**PC 42:5**

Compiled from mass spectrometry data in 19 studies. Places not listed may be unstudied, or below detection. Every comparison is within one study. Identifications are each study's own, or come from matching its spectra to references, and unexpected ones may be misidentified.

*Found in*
- blood plasma (Homo sapiens) | 5 studies
- blood serum (Homo sapiens) | 2 studies
- heart (Mus musculus) | 2 studies
- peripheral blood mononuclear cells (Homo sapiens) | 1 study
- blood (Homo sapiens) | 1 study
- foreskin fibroblasts (Homo sapiens) | 1 study
- neuroblastoma PDX-derived organoid cells (Homo sapiens) | 1 study
- esophageal squamous cell carcinoma cells (Homo sapiens) | 1 study
- blood plasma (Macaca fascicularis with Plasmodium knowlesi) | 1 study
- bone marrow plasma (Macaca fascicularis with Plasmodium knowlesi) | 1 study
- blood plasma (Macaca mulatta with Plasmodium knowlesi) | 1 study
- liver (Mus musculus) | 1 study
- ovary (Mytilus edulis) | 1 study
- testis (Mytilus edulis) | 1 study
- blood plasma (Rattus norvegicus) | 1 study

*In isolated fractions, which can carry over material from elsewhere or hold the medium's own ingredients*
- bone marrow, blood plasma (Macaca mulatta with Plasmodium knowlesi) | 1 study

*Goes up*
- beta-mercaptoethanol plus IKE vs IKE alone (24 h), in human SU-DHL-6 diffuse large B cell lymphoma cells: 1.8× (n=3)

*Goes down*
- 500 nM IKE vs DMSO (24 h), in human SU-DHL-6 diffuse large B cell lymphoma cells: 1.7× (n=3)
- 1 µM IKE vs DMSO (24 h), in human SU-DHL-6 diffuse large B cell lymphoma cells: 2.3× (n=3)